# Mouse brain polar metabolites after a lethal dose of etomidate versus untreated controls, HILIC positive mode

Etomidate is an imidazole intravenous anaesthetic that acts as a positive modulator of GABA-A receptors and also inhibits adrenal steroid synthesis. Mice received a lethal dose of the drug. Their brain tissue (cerebellum and olfactory bulbs removed) was compared with that of mice given no etomidate, using untargeted HILIC LC-MS in positive ion mode.

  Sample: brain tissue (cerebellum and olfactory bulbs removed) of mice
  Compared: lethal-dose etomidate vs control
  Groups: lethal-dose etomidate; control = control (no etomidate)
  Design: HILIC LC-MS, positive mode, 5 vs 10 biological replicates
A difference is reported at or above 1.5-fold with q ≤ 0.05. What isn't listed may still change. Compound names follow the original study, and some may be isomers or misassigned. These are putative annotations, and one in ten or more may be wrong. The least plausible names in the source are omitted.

Of 130 compounds compared, 5 were higher and 4 lower in “lethal-dose etomidate” than in “control”.

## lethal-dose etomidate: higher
  Etomidate | 490×, 5/5 agree, q=9e-11
  Phe-Val | 2.8×, 5/5 agree, q=0.04
  Val-Ala | 2.1×, 5/5 agree, q=0.01
  Leucine | 1.9×, 5/5 agree, q=0.005
  Guanosine | 1.7×, 5/5 agree, q=0.02

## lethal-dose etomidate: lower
  UMP | 2.3×, 4/5 agree, q=0.03
  GMP | 1.7×, 5/5 agree, q=0.01
  Sphinganine | 1.6×, 5/5 agree, q=0.02
  UDP | 1.6×, 5/5 agree, q=0.01

Etomidate itself stands out by far, which confirms that the drug reached the brain. Beyond it, nucleotides such as UMP, GMP and UDP were lower, while guanosine, leucine and two small dipeptides were higher. Because the animals died from the dose, agonal and post-mortem changes may contribute.